Title: Metabolites in culture medium of human HepaRG cells after 24 h with solvent control (negative mode)

HepaRG is a human liver progenitor cell line that, after culture with DMSO, differentiates into hepatocyte-like and biliary-like cells expressing drug-metabolizing enzymes. Here the medium was collected from differentiated cells given only the 0.1% DMSO solvent for 24 h, serving as the control for tebufenpyrad exposure. The medium is Williams E supplemented with fetal calf serum, insulin, hydrocortisone, glutamine and penicillin–streptomycin.

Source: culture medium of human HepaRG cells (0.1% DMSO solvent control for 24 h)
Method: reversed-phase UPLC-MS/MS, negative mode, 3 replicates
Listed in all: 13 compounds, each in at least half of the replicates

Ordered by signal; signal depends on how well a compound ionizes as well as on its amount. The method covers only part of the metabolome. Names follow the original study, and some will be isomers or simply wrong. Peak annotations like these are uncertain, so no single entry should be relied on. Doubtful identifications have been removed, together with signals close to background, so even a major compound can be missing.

1. Phenol red
2. Penicillin G
3. Azelaic acid
4. Cysteic acid
5. Glycochenodeoxycholic acid
6. Glucuronic acid
7. 3-Hydroxydodecanoic acid
8. N-Acetylglucosamine or N-Acetylgalactosamine
9. Taurodeoxycholic acid
10. 2-Hydroxypalmitic acid
11. 2-Hydroxystearic acid
12. 4-Pyridoxic acid
13. 3-Hydroxydecanoic acid

Phenol red, the medium's pH indicator, and the antibiotic penicillin G lead the list because they are supplied in the medium, not made by the cells. The conjugated bile acids glycochenodeoxycholic and taurodeoxycholic acid are also detected. The first may be made by the hepatocyte-like cells. Deoxycholic acid is a secondary bile acid formed by gut bacteria, so the second most likely comes from the fetal calf serum.